## Combined Faecalibacterium prausnitzii and Peptostreptococcus stomatis intervention versus no intervention in mouse AOM/DSS colorectal tumours (positive-mode LC-MS)

Mice bearing colorectal tumours induced with azoxymethane plus dextran sulfate sodium were given Faecalibacterium prausnitzii together with Peptostreptococcus stomatis, or no bacteria. Tumour metabolites were then compared by positive-mode LC-MS. F. prausnitzii is a butyrate-producing commensal with anti-inflammatory effects, whereas P. stomatis is an oral anaerobe linked to colorectal cancer.

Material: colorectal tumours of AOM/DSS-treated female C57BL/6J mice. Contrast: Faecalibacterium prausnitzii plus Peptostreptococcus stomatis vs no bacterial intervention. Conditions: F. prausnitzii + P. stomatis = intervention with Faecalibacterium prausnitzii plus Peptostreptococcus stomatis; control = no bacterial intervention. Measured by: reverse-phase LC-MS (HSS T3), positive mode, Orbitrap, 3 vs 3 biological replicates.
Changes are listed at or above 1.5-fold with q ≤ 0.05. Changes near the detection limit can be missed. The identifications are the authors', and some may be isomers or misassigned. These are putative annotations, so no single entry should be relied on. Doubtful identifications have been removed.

Of 122 compounds compared, 14 were higher and 15 lower in “F. prausnitzii + P. stomatis” than in “control”.

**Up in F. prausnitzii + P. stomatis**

| Compound | Factor | Replicates agreeing |
| --- | --- | --- |
| CAR 16:1 | 5.1-fold | 3/3 |
| CAR 10:0 | 3.8-fold | 3/3 |
| PS 18:0_22:5 | 3.7-fold | 3/3 |
| CAR 18:2 | 3-fold | 3/3 |
| CAR 8:0 | 2.6-fold | 3/3 |
| CAR 12:0 | 2.5-fold | 3/3 |
| CAR 20:4 | 2.2-fold | 3/3 |
| Phenylacetylglycine | 2.2-fold | 3/3 |
| LPC 20:5 | 2.2-fold | 3/3 |
| LPC 18:1 | 1.8-fold | 3/3 |
| CAR 6:0 | 1.8-fold | 3/3 |
| CAR 5:0 | 1.8-fold | 3/3 |
| Tryptophan | 1.7-fold | 3/3 |
| LPC 14:0 | 1.6-fold | 3/3 |

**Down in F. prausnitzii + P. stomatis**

| Metabolite | Factor | Replicates agreeing |
| --- | --- | --- |
| Spermine | 28-fold | 3/3 |
| PC 14:0_16:0 | 26-fold | 3/3 |
| PC P-16:0_16:0 | 8.3-fold | 3/3 |
| PS 36:1 | 6.6-fold | 3/3 |
| Anserine | 6.6-fold | 3/3 |
| PC 14:0_18:1 | 6-fold | 3/3 |
| PC 16:0_16:1 | 4.9-fold | 3/3 |
| PC 18:0_22:6 | 3.7-fold | 3/3 |
| Glycerophosphocholine | 3.2-fold | 3/3 |
| PC O-18:1_20:4 | 3.2-fold | 3/3 |
| Sphingosine | 2.2-fold | 3/3 |
| Sphinganine | 1.7-fold | 3/3 |
| Homoarginine | 1.6-fold | 3/3 |
| Cytosine | 1.5-fold | 3/3 |
| Spermidine | 1.5-fold | 3/3 |

Acylcarnitines across chain lengths from C5 to C20 are broadly higher, suggesting altered fatty-acid handling in the tumours. Spermine falls about 28-fold, with a smaller drop in spermidine. Several phosphatidylcholines, notably PC 14:0_16:0, are lower.